Title: Free fatty acids and lysophospholipids in serum of healthy adults

Serum from healthy adult volunteers served as the control group in a study of chronic hepatitis B infection. Lipids were extracted with methanol and measured by targeted liquid chromatography–mass spectrometry in negative ion mode. This panel covers free fatty acids, lysophosphatidylcholines (including ether-linked forms) and lysophosphatidylethanolamines, all quantified relative to internal standards.

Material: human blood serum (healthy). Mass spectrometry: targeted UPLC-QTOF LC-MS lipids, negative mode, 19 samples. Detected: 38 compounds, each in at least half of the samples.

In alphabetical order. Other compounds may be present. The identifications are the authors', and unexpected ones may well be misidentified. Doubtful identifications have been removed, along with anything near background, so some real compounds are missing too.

FA 16:1 | detected in 16 of 19
FA 17:1
FA 18:3 | detected in 14 of 19
FA 20:1 | detected in 18 of 19
FA 20:2
FA 20:3
FA 20:5 | detected in 17 of 19
FA 22:4
FA 22:5
FA 24:1
LPC 14:0
LPC 15:0
LPC 16:1
LPC 18:0 | detected in 11 of 19
LPC 18:1
LPC 18:3
LPC 19:0
LPC 20:1
LPC 20:3
LPC 20:4
LPC 20:5
LPC 22:4
LPC 22:5
LPC 22:6
LPC O-16:0
LPC O-18:0
LPC O-18:1
LPC O-18:2
LPE 16:0
LPE 18:0
LPE 18:1
LPE 18:2
LPE 20:3
LPE 20:4
LPE 22:5
LPE 22:6
Myristic acid | detected in 18 of 19
Pentadecanoic acid | detected in 18 of 19

Lysophosphatidylcholines are the largest class in the panel, across saturated, polyunsaturated, odd-chain and ether-linked species. Several long-chain polyunsaturated lysophospholipids carrying 20:4, 20:5, 22:5 and 22:6 chains were detected alongside the free fatty acids.